# Maleic acid

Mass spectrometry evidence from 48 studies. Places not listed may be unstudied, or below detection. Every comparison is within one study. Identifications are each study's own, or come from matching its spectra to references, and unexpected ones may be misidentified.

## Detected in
- blood plasma (Homo sapiens) [9 studies]
- blood serum (Homo sapiens) [4 studies]
- blood serum (Mus musculus) [4 studies]
- urine (Homo sapiens) [3 studies]
- feces (Homo sapiens) [3 studies]
- quadriceps muscle (Mus musculus) [2 studies]
- brain (Mus musculus) [2 studies]
- grain (Oryza sativa) [2 studies]
- leaf (Amaranthus caudatus) [1 study]
- seed (Amaranthus caudatus) [1 study]
- leaf (Amaranthus cruentus) [1 study]
- seed (Amaranthus cruentus) [1 study]
- leaf (Amaranthus hypochondriacus) [1 study]
- seed (Amaranthus hypochondriacus) [1 study]
- bronchial epithelial lining fluid (Homo sapiens) [1 study]
- nasal lavage fluid (Homo sapiens) [1 study]
- sputum (Homo sapiens) [1 study]
- PC-3M cells (Homo sapiens) [1 study]
- skin (Homo sapiens) [1 study]
- patient-derived xenograft tumor (Homo sapiens with Mus musculus) [1 study]
- glioblastoma xenograft (Homo sapiens with Mus musculus) [1 study]
- pancreas (Homo sapiens) [1 study]
- flower (Kalanchoe fedtschenkoi) [1 study]
- shoot tip (Kalanchoe fedtschenkoi) [1 study]
- root tip (Kalanchoe fedtschenkoi) [1 study]
- seed (Medicago truncatula) [1 study]
- gastrocnemius muscle (Mus musculus) [1 study]
- blood plasma (Mus musculus) [1 study]
- skeletal muscle (Mus musculus) [1 study]
- placenta (Mus musculus) [1 study]
- fetal serum (Mus musculus) [1 study]
- striatum (Mus musculus) [1 study]
- heart (Mus musculus) [1 study]
- leaf (Nicotiana tabacum) [1 study]
- phloem (Populus tremula) [1 study]
- cambium (Populus tremula) [1 study]
- expanding xylem (Populus tremula) [1 study]
- mature xylem (Populus tremula) [1 study]
- root (Populus trichocarpa) [1 study]
- cultured cells (Staphylococcus aureus) [1 study]
- blood serum (Sus scrofa) [1 study]
- grain flour (Triticum aestivum) [1 study]
- leaf (Vitis vinifera) [1 study]
- leaf (Withania somnifera) [1 study]
- supragingival dental plaque (microbial community with Homo sapiens) [1 study]

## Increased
- mature unmilled grains of Asian rice (Oryza sativa) varieties | black rice varieties vs brown rice varieties | 1.8× (n=4)
- mature unmilled grains of Asian rice (Oryza sativa) varieties | black rice varieties vs red rice varieties | 1.6× (n=24)
- leaves of field-grown Vitis vinifera 'Malvasia Fina' vines | esca scorched leaves vs healthy vines | 4.2× (n=6)
- leaves of field-grown Vitis vinifera 'Malvasia Fina' vines | esca scorched vs chlorotic leaves | 5× (n=6)
- human PC-3M prostate cancer cells | KMT9α siRNA knockdown vs control siRNA (72 h) | 1.8× (n=6)
- mature grains of Amaranthus cruentus | cultivar Hopi Red Dye vs Golden Giant | 1.7× (n=3)

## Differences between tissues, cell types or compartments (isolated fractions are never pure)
- Kalanchoe fedtschenkoi | root tip vs mature leaf | 5× lower (n=3)
- Kalanchoe fedtschenkoi | stem vs mature leaf | 9× lower (n=3)